Shoot polar metabolites of Lotus corniculatus var. San Gabriel under gradual NaCl stress

Lotus corniculatus (bird's-foot trefoil) is a cultivated grassland forage legume that is regarded as salt-sensitive. Seedlings grown in soil received nutrient solution whose NaCl content was raised stepwise to 150 mM from day 8, or no added salt. Whole shoots were harvested at 32 days, before flowering or nodulation, and polar metabolites were profiled by GC-MS.

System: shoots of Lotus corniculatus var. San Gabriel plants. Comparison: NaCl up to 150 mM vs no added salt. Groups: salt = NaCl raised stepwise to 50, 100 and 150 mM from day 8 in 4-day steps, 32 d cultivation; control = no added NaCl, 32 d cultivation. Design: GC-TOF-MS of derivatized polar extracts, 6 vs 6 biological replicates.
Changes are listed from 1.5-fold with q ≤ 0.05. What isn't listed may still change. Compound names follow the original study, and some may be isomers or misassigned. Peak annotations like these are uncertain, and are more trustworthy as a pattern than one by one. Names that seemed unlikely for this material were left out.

Of 45 compounds compared, 9 were higher and 8 lower in “salt” than in “control”.

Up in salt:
Pipecolic acid: 20×, 6/6 agree
4-O-Methyl-myo-inositol: 4.5×, 6/6 agree
Gulonic acid: 3.7×, 6/6 agree
Serine: 3×, 6/6 agree
Trehalose: 2.7×, 6/6 agree
Glutamic acid: 2.4×, 6/6 agree
Glycerophosphoglycerol: 2.2×, 6/6 agree
Pinitol: 2.1×, 6/6 agree
Methyl glucoside: 1.6×, 6/6 agree

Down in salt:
Malonic acid: 5.5×, 6/6 agree
Threonic acid: 3.2×, 6/6 agree
Putrescine: 2.9×, 6/6 agree
Erythronic acid: 2×, 6/6 agree
Galactinol: 1.8×, 6/6 agree
beta-Alanine: 1.8×, 5/6 agree
2-Isopropylmalic acid: 1.7×, 6/6 agree
Alanine: 1.5×, 6/6 agree

The strongest rise is in pipecolic acid, about twentyfold. The methylated inositols 4-O-methyl-myo-inositol and pinitol, which are known osmoprotectants in legumes, also increase. Malonic acid and putrescine are among the compounds that fall most.